## PC O-34:0

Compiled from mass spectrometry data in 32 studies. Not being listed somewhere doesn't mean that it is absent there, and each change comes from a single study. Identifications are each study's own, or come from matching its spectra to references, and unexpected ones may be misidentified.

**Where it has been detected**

- blood plasma (Homo sapiens) [6 studies]
- heart (Mus musculus) [3 studies]
- blood plasma (Macaca mulatta with Plasmodium knowlesi) [2 studies]
- blood (Homo sapiens) [1 study]
- skeletal muscle (Homo sapiens) [1 study]
- heart left ventricle (Homo sapiens) [1 study]
- colorectal tumor (Homo sapiens) [1 study]
- neuroblastoma PDX-derived organoid cells (Homo sapiens) [1 study]
- HCT116 cells (Homo sapiens) [1 study]
- DLD-1 cells (Homo sapiens) [1 study]
- breast milk (Homo sapiens) [1 study]
- colorectal cancer organoids (Homo sapiens) [1 study]
- HepG2 cells (Homo sapiens) [1 study]
- blood serum (Homo sapiens) [1 study]
- esophageal squamous cell carcinoma cells (Homo sapiens) [1 study]
- corpus callosum (Homo sapiens) [1 study]
- blood plasma (Macaca fascicularis with Plasmodium knowlesi) [1 study]
- bone marrow plasma (Macaca fascicularis with Plasmodium knowlesi) [1 study]
- bone marrow plasma (Macaca mulatta with Plasmodium knowlesi) [1 study]
- gastrocnemius muscle (Mus musculus) [1 study]
- C2C12 cells (Mus musculus) [1 study]
- brain (Mus musculus) [1 study]
- CD8-positive T cells (Mus musculus) [1 study]
- brown adipose tissue (Mus musculus) [1 study]
- testis (Mus musculus) [1 study]
- colon contents (Mus musculus) [1 study]
- colon contents (Mus musculus with Trichinella spiralis) [1 study]
- skeletal muscle satellite cells (Ovis aries) [1 study]
- blood plasma (Rattus norvegicus) [1 study]

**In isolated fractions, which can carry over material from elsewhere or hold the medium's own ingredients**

- bone marrow, blood plasma (Macaca mulatta with Plasmodium knowlesi) [1 study]

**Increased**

- splenic CD8+ T cells from 8-week-old C57BL/6J mice, cultured in vitro; 48 h activation vs naive (0 h): 2.5x (n=3)
- splenic CD8+ T cells from 8-week-old C57BL/6J mice, cultured in vitro; 96 h after activation vs naive (0 h): 5.5x (n=3)